Polar metabolites of Mesotaenium endlicherianum cells under control light (negative-mode LC-MS)

Mesotaenium endlicherianum is a unicellular zygnematophyte, one of the closest algal relatives of land plants. Cells grown on cellophane over solid medium were scraped off at the start of a UV-B experiment, before any UV was applied. Freeze-dried material was extracted in aqueous methanol and analysed by reversed-phase LC-MS in negative ion mode.

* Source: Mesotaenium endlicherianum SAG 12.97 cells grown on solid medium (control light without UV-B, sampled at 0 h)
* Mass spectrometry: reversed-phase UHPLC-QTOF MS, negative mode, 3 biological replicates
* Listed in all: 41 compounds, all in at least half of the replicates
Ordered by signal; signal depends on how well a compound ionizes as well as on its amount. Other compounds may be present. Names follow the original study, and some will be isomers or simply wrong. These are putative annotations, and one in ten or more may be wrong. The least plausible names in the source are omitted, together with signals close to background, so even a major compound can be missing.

rank	metabolite
1	Succinic acid
2	myo-Inositol
3	3-Phosphoglyceric acid
4	Glutamic acid
5	Sedoheptulose 7-phosphate
6	UDP-galactose
7	Phosphoenolpyruvic acid
8	Glycerol 3-phosphate
9	Citric acid
10	Phenylalanine
11	AMP
12	Aspartic acid
13	Glutamine
14	Uridine
15	Serine
16	5'-Methylthioadenosine
17	cis-Aconitic acid
18	UDP
19	Linolenic acid
20	Threonine
21	NADP+
22	Tyrosine
23	Arginine
24	Riboflavin
25	3-Methyl-2-oxobutanoic acid
26	Fumaric acid
27	Histidine
28	Ornithine
29	Tryptophan
30	Isoleucine
31	FMN
32	Alanine
33	S-Adenosylhomocysteine
34	Guanosine
35	GMP
36	Pantothenic acid
37	9'-cis-Neoxanthin
38	IMP
39	Ketoleucine
40	NAD+
41	Xanthine

Central carbon and amino acid metabolites dominate the list: succinic acid, myo-inositol, 3-phosphoglyceric acid and glutamic acid lead, followed by sedoheptulose 7-phosphate, UDP-galactose and phosphoenolpyruvic acid. The ranking follows signal intensity, so it also reflects how well each compound ionizes in negative mode.